## Fecal metabolome of mice given cefoperazone versus plain drinking water (HILIC LC-MS, positive mode)

Conventional mice received the broad-spectrum cephalosporin cefoperazone in their drinking water to deplete the gut microbiota, and their feces were compared with those of mice given clean water over the same period. Because many fecal metabolites are made or consumed by gut bacteria, removing most of the microbiota is expected to shift the fecal metabolome broadly.

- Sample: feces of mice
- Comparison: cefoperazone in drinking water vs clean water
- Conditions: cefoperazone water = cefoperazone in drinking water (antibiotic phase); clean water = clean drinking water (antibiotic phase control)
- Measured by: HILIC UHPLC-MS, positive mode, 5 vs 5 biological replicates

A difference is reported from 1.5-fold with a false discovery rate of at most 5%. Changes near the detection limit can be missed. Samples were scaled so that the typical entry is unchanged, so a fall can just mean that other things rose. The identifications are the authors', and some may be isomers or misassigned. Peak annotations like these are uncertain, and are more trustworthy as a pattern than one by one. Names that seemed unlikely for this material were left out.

Of 102 compounds tested, 16 were higher and 16 lower in “cefoperazone water” than in “clean water”.

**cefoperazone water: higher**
compound	fold_change
2-Methylbutyrylcarnitine	170x
Dihydrouracil	43x
Lys-Val	41x
Genistein	26x
Creatinine	18x
N6-Methyladenosine	13x
Muramic acid	7.7x
Pro-Hyp	5.5x
Nicotinamide	4.1x
PE 16:0_20:4	3.9x
Creatine	3.4x
Carnitine	2.8x
Lysine	2.2x
CAR 12:0	2.1x
Lys-Phe	1.8x
Adenosine	1.5x

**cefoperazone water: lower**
metabolite	fold_change
Lys-Thr	170x
MG 16:0	76x
Deoxycarnitine	55x
Adenine	36x
Valine	20x
9-HODE	9.1x
Deoxyadenosine	8.9x
Indole-3-carboxylic acid	6.7x
CAR 4:0	4.6x
Gly-Ile	3.6x
Kynurenine	3.6x
Pro-Asn	3x
Hypoxanthine	2.7x
Tyrosine	2.1x
Oleoyl ethanolamide	2.1x
LPC 18:2	2x

Carnitine rises while deoxycarnitine (gamma-butyrobetaine), which gut bacteria produce from carnitine, drops steeply. This fits a loss of microbial carnitine metabolism. Indole-3-carboxylic acid, a tryptophan product of bacterial metabolism, also falls.